# N-Acetylasparagine

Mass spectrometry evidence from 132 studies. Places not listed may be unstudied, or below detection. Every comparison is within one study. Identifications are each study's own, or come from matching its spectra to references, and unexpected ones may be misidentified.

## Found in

* feces (Homo sapiens) | 11 studies
* blood serum (Mus musculus) | 11 studies
* blood plasma (Homo sapiens) | 10 studies
* blood serum (Homo sapiens) | 10 studies
* feces (Mus musculus) | 10 studies
* urine (Homo sapiens) | 8 studies
* liver (Mus musculus) | 8 studies
* cecal contents (Mus musculus) | 3 studies
* blood plasma (Mus musculus) | 3 studies
* brain (Mus musculus) | 3 studies
* head (Drosophila melanogaster) | 2 studies
* cecal contents (Gallus gallus) | 2 studies
* HEK293 cells (Homo sapiens) | 2 studies
* heart (Mus musculus) | 2 studies
* intestinal contents (Mus musculus) | 2 studies
* quadriceps muscle (Mus musculus) | 2 studies
* grain (Oryza sativa) | 2 studies
* cecal content (Rattus norvegicus) | 2 studies
* blood serum (Sus scrofa) | 2 studies
* seed (Amaranthus caudatus) | 1 study
* seed (Amaranthus cruentus) | 1 study
* blood serum (Canis lupus familiaris) | 1 study
* rumen fluid (Capra hircus) | 1 study
* antler tip mesenchyme (Cervus nippon) | 1 study
* hindgut (Cyprinus carpio) | 1 study
* hindgut (Cyprinus carpio with Aeromonas hydrophila) | 1 study
* whole body (Drosophila melanogaster) | 1 study
* blood serum (Felis catus) | 1 study
* feces (Felis catus) | 1 study
* cecum (Gallus gallus) | 1 study
* liver (Homo sapiens) | 1 study
* saliva (Homo sapiens) | 1 study
* carotid atherosclerotic plaque (Homo sapiens) | 1 study
* colostrum (Homo sapiens) | 1 study
* HK-2 cells (Homo sapiens) | 1 study
* AGS cells (Homo sapiens) | 1 study
* pluripotent stem cells (Homo sapiens) | 1 study
* definitive endoderm (Homo sapiens) | 1 study
* SH-SY5Y cells (Homo sapiens) | 1 study
* bronchial epithelial lining fluid (Homo sapiens) | 1 study
* nasal lavage fluid (Homo sapiens) | 1 study
* sputum (Homo sapiens) | 1 study
* Ramos cells (Homo sapiens) | 1 study
* PC-3M cells (Homo sapiens) | 1 study
* patient-derived xenograft tumor (Homo sapiens with Mus musculus) | 1 study
* breast tumor (Homo sapiens) | 1 study
* meconium (Homo sapiens) | 1 study
* uterine fluid (Homo sapiens) | 1 study
* MCF-7 cells (Homo sapiens) | 1 study
* MDA-MB-231 cells (Homo sapiens) | 1 study
* glioblastoma xenograft (Homo sapiens with Mus musculus) | 1 study
* Panc 10.05 cells (Homo sapiens) | 1 study
* ISE6 cells (Ixodes scapularis) | 1 study
* ISE6 cells (Ixodes scapularis with Anaplasma phagocytophilum) | 1 study
* ISE6 cells (Ixodes scapularis with Borrelia burgdorferi) | 1 study
* ISE6 cells (Ixodes scapularis with Rickettsia buchneri) | 1 study
* anterior insular cortex (Macaca fascicularis) | 1 study
* parietal cortex (Macaca fascicularis) | 1 study
* primary visual cortex (Macaca fascicularis) | 1 study
* seed (Medicago truncatula) | 1 study
* hepatocellular carcinoma (Mus musculus) | 1 study
* MSIE cells (Mus musculus) | 1 study
* gastrocnemius muscle (Mus musculus) | 1 study
* intestine (Mus musculus) | 1 study
* lung (Mus musculus) | 1 study
* colonic contents (Mus musculus) | 1 study
* NIH-3T3 cells (Mus musculus) | 1 study
* small intestinal content (Mus musculus) | 1 study
* epididymal white adipose tissue (Mus musculus) | 1 study
* skeletal muscle (Mus musculus) | 1 study
* visceral white adipose tissue (Mus musculus) | 1 study
* embryonic stem cells (Mus musculus) | 1 study
* placenta (Mus musculus) | 1 study
* fetal serum (Mus musculus) | 1 study
* cerebral cortex (Mus musculus) | 1 study
* embryonic fibroblasts (Mus musculus) | 1 study
* striatum (Mus musculus) | 1 study
* longissimus dorsi muscle (Oryctolagus cuniculus) | 1 study
* colon (Rattus norvegicus) | 1 study
* blood serum (Rattus norvegicus) | 1 study
* cultured cells (Saccharomyces cerevisiae) | 1 study
* cervix (Sus scrofa) | 1 study
* heart (Sus scrofa) | 1 study
* leaf (Vitis vinifera) | 1 study
* supragingival dental plaque (microbial community with Homo sapiens) | 1 study

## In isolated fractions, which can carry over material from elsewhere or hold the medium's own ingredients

* cultured cells, culture medium (Enterococcus faecalis) | 1 study
* gastric cancer organoids, culture medium (Homo sapiens) | 1 study
* cultured cells, culture medium (Morganella morganii) | 1 study
* MSIE cells, culture medium (Mus musculus) | 1 study
* cultured cells, culture medium (Proteus mirabilis) | 1 study
* cultured cells, culture medium (Providencia stuartii) | 1 study
* cultured cells, culture medium (Staphylococcus aureus) | 1 study

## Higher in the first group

* definitive endoderm cells differentiated from human pluripotent stem cells vs human pluripotent stem cells | definitive endoderm vs pluripotent stem cells, wild type | 2.1× (n=8)
* feces of male C57BL/6J mice | azithromycin exposure vs no antibiotic | 7.9× (n=10)
* feces of female C57BL/6J mice | antibiotic treatment vs untreated | 1.8× (n=8)
* leaves of field-grown Vitis vinifera 'Malvasia Fina' vines | esca scorched leaves vs healthy vines | 1.7× (n=6)
* leaves of field-grown Vitis vinifera 'Malvasia Fina' vines | esca scorched vs chlorotic leaves | 1.9× (n=6)
* immortalized mouse small intestinal epithelial (MSIE) cells | 2 mM butyrate (2 days) vs untreated | 1.8× (n=4)
* human PC-3M prostate cancer cells | KMT9α siRNA knockdown vs control siRNA (72 h) | 1.5× (n=6)
* bodies (thorax and abdomen) of adult male Drosophila melanogaster (w1118CS) | refed with glucose (1 h) vs fasted, on control diet | 2.2× (n=5)
* bodies (thorax and abdomen) of adult male Drosophila melanogaster (w1118CS) | high sugar diet (7 days) vs control diet, both fasted | 1.6× (n=5)

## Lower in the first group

* blood serum of mice | control purified diet vs chow, at baseline (0 h) | 1.8× (n=5)
* blood serum of adult male C57BL/6J mice | high-fat diet vs standard diet, wild type | 7.2× (n=4)
* blood serum of adult male C57BL/6J mice | high-fat diet vs standard diet, NQO1 transgenic | 12× (n=5)
* mid-brain segment including basal ganglia of C57BL/6 mice | postnatal day 56 vs postnatal day 21, vehicle-treated | 1.7× (n=6)
* feces of adult C57BL/6J mice | DSS-induced colitis vs untreated control | 3.6× (n=8)
* feces of gnotobiotic C57BL/6J mice | bacterial colonization vs germ-free, at 9 weeks | 4.4× (n=4)
* feces of gnotobiotic C57BL/6J mice | bacteria plus yeast colonization vs germ-free, at 9 weeks | 4.8× (n=4)
* feces of gnotobiotic C57BL/6J mice | bacteria plus yeasts vs yeasts alone, at 4 weeks | 5.6× (n=3)
* mature unmilled grains of Asian rice (Oryza sativa) varieties | black rice varieties vs brown rice varieties | 2.4× (n=4)
* hearts of 15-week-old male FVB mice | ERRα knockout vs wild type | 1.7× (n=8)
* human MCF-7 breast cancer cells | methylation-defective PKM2 (3RK) vs wild-type PKM2, both re-expressed in PKM2 knockout cells | 1.5× (n=4)